**Leaf versus fine-root metabolites of Medicago × varia in a grassland biodiversity experiment**

Leaves and washed fine roots of sand lucerne (Medicago × varia), a perennial legume, were collected at peak biomass from plots of the Jena Experiment. This long-running grassland experiment sows plots with different numbers of plant species, and samples from across that richness gradient are combined here. Methanol extracts were profiled by untargeted reversed-phase LC-MS in positive mode, and compounds were named by in silico matching of fragmentation spectra, so names are putative.

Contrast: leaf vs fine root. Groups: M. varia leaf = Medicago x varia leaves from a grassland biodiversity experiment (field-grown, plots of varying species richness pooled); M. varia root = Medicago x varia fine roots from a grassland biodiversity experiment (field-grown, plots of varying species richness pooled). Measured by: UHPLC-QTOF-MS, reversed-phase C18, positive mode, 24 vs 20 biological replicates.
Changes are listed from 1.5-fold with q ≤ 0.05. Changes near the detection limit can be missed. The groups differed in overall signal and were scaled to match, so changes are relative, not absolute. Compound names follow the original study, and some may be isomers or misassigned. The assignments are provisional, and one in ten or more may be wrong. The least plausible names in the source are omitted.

Of 72 compounds compared, 10 were higher and 5 lower in “M. varia leaf” than in “M. varia root”.

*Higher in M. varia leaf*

| metabolite | fold |
| --- | --- |
| Chrysoeriol | 23-fold |
| Ferulic acid | 11-fold |
| Thr-Leu | 8.4-fold |
| Pantothenic acid | 5.3-fold |
| LPE 18:3 | 3.3-fold |
| Roseoside | 2.8-fold |
| 13-HOTrE | 2.2-fold |
| Tyrosine | 2.1-fold |
| Gallic acid | 1.8-fold |
| gamma-Glu-Val | 1.6-fold |

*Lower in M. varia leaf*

| compound | fold |
| --- | --- |
| p-Coumaroylputrescine | 7-fold |
| Kaempferol 3-O-rutinoside | 4.1-fold |
| Thr-Pro | 2.5-fold |
| 28-Glc-medicagenic acid | 1.7-fold |
| Glutamine | 1.5-fold |

Leaves carry more of the flavone chrysoeriol and of ferulic acid, and more linolenic-acid-derived lipids such as LPE 18:3 and 13-HOTrE, which fits their chloroplast membranes. Fine roots are richer in p-coumaroylputrescine and a medicagenic acid glucoside, a triterpene saponin typical of Medicago. Roots and leaves were homogenized by different methods, and roots washed from soil may carry some microbial compounds.